Title: Polar and acidic metabolites in feces of adolescent mice (HILIC, negative ion mode)

Feces were collected from adolescent mice in an experiment on Helicobacter pylori infection and oral gavage with Alistipes putredinis, a gut bacterium. Control animals and mice from a treatment arm are pooled here to describe what mouse feces contains. Metabolites were extracted with methanol, acetonitrile and water, separated by hydrophilic interaction chromatography and detected in negative ion mode.

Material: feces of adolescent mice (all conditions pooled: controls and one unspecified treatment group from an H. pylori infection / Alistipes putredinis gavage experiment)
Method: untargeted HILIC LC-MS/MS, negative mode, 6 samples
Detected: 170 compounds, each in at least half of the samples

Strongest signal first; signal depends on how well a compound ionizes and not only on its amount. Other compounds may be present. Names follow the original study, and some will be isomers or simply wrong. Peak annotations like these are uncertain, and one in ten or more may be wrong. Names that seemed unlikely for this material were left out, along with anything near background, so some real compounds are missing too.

Cholesterol sulfate; Oleic acid; Linoleic acid; Isodeoxycholic acid; Palmitic acid; 7-Ketolithocholic acid; Butyric acid; beta-Muricholic acid; Arachidonic acid; Taurodeoxycholic acid; Uridine; 2-Methylbutyric acid; 3-Methyl-2-oxovaleric acid; alpha-Muricholic acid; Uracil; Hypoxanthine; 12-Ketochenodeoxycholic acid; FA 16:1; Pentadecanoic acid; Xanthine; alpha-Linolenic acid; Stearic acid; Tauro-beta-muricholic acid; 3-Hydroxyphenylacetic acid.
FA 22:6; 2-Oxovaleric acid; Myristic acid; Lactic acid; FA 20:1; Hyodeoxycholic acid; Deoxyinosine; Hydrocinnamic acid; Nicotinic acid; Thymidine; 3-(3-Hydroxyphenyl)propanoic acid; Ile-Val; Pyruvic acid; FA 20:2; 2-Hydroxy-3-methylpentanoic acid; 2-Oxobutanoic acid; 12,13-DiHOME; Leu-Leu; Xylose; Docosapentaenoic acid; Thymine; 2-Hydroxy-3-methylbutyric acid; Pantothenic acid; Phenylalanine.
Equol; Deoxyuridine; EPA; Propionic acid; Arabinose; 5-Hydroxyindoleacetic acid; Ferulic acid; Valine; Lauric acid; Hexose; Succinic acid; Alanine; Phenylacetic acid; Glutamic acid; Adenine; alpha-Tocopherol; 2-Hydroxybutyric acid; Caproic acid; Dihydroferulic acid; Pyroglutamic acid; Val-Val; Benzoic acid; Heptadecanoic acid; 1-Methylxanthine.
LPE 18:2; 3-Hydroxyisovaleric acid; gamma-Tocopherol; Phe-Val; Pseudouridine; Phenyllactic acid; 4-Hydroxyphenylpyruvic acid; N-Acetylglucosamine; Leu-Met; Azelaic acid; Cytidine; Fumaric acid; Kynurenic acid; Phosphate; LPE 16:1; Raffinose; myo-Inositol; Gly-Leu; Citrulline; N-Acetylaspartic acid; Glyceric acid; 2-Hydroxyglutaric acid; Methylimidazoleacetic acid; Malic acid.
Serine; Indolelactic acid; Leu-Phe; Glycine; Malonic acid; Ile-Pro; Thr-Leu; Arginine; Oxalic acid; Glu-Leu; p-Cresol sulfate; 3-Hydroxyproline; Methylsuccinic acid; N-Acetylmuramic acid; N-Acetylglutamic acid; N-Acetylneuraminic acid; Sarcosine; Phe-Ala; Allantoin; Pro-Ile; Hydroxyphenyllactic acid; Aspartic acid; Gln-Leu; Leu-Tyr.
N-Acetylalanine; Leu-Lys; Gln-Val; Ala-Ala; Citric acid; Thr-Phe; Leu-Asp; Ala-Leu; Creatine; N6-Acetyllysine; Sucrose; Ala-Ser; Histidine; Creatinine; Glutamine; Mannitol; Tyr-Ala; 2-Oxoadipic acid; Xanthosine; Phe-Gly; Glutaric acid; Glycolic acid; 2-Methylbutyrylglycine; Glu-Ala.
N2-Acetylornithine; Lys-Gln; Glucuronic acid; Uric acid; Val-Tyr; Gly-Val; Gly-Ile; Ala-Gly; His-Glu; Gln-Thr; Thr-Ala; Val-Leu; Asparagine; Threonic acid; Gln-Glu; Stercobilin; Gln-Gln; Ile-Asn; Orotic acid; Leu-Gln; Homovanillic acid; 3-Ureidopropionic acid; Glu-Lys; 3-Hydroxyisovalerylcarnitine.
Gly-Ser; His-Val.

Bile acids are prominent, including the mouse-typical muricholic acids and secondary bile acids such as isodeoxycholic and 7-ketolithocholic acid, which reflect bacterial modification of host bile. Long-chain fatty acids and the bacterial fermentation products butyric, 2-methylbutyric and propionic acid are also well represented. Plant-derived compounds such as ferulic acid and raffinose come from the chow, and equol is made by gut bacteria from soy isoflavones in the chow.